# Metabolites detected in jejunal contents of weaned piglets (negative-ion LC-MS)

Jejunal contents were taken from weaned piglets fed either a control diet or the same diet supplemented with polysaccharide 1 from Amomum longiligulare, a plant of the ginger family. The polysaccharide is proposed to promote growth by stimulating proliferation of the jejunal lining and by shifting the gut microbiota. Contents were extracted in cold methanol and surveyed by untargeted reverse-phase LC-MS in negative ion mode, with samples from both diets considered together.

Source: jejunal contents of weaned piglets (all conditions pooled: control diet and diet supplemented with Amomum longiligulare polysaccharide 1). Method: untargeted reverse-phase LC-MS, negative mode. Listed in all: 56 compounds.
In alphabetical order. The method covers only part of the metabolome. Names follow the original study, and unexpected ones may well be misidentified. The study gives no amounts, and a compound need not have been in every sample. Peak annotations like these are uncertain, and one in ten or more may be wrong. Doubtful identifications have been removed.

13-HODE
2-Oxoglutaric acid
3-Methyl-2-oxobutanoic acid
9,10,13-TriHOME
9,10-DiHOME
Adenine
Adipic acid
alpha-Linolenic acid
Arachidic acid
Arachidonic acid
Chenodeoxycholic acid
Citric acid
Deoxycytidine
Deoxyguanosine
Deoxyinosine
Docosahexaenoic acid
Docosapentaenoic acid
gamma-Glu-Ala
gamma-Glu-Glu
Glucuronic acid
Glutamic acid
Glutamine
Gly-Leu
Glycitein
Glycocholic acid
Hippuric acid
Indole-3-carboxaldehyde
Indolelactic acid
Inosine
Malic acid
Maltotriose
Methionine
Myristic acid
N-Acetylaspartic acid
N-Acetylglucosamine
N-Acetylglutamic acid
N-Acetylneuraminic acid
N-Acetylornithine
N-Acetylphenylalanine
N-Glycolylneuraminic acid
N6-Acetyllysine
Nicotinic acid
Palmitoleic acid
Phenylacetylglycine
Pyrophosphate
Ribose
Serine
Stachyose
Succinic acid
Tyrosine
Urocanic acid
Ursodeoxycholic acid
Valine
Xanthine
Xanthosine
Xylose

Several compounds in the list come from the feed, such as the soybean oligosaccharide stachyose and the soy isoflavone glycitein. Others reflect bile (glycocholic, chenodeoxycholic and ursodeoxycholic acids) or host mucus glycans, including the sialic acids N-acetylneuraminic and N-glycolylneuraminic acid, the second of which pigs, unlike humans, can make. Microbial and host co-metabolites such as hippuric acid, phenylacetylglycine and indolelactic acid also appear.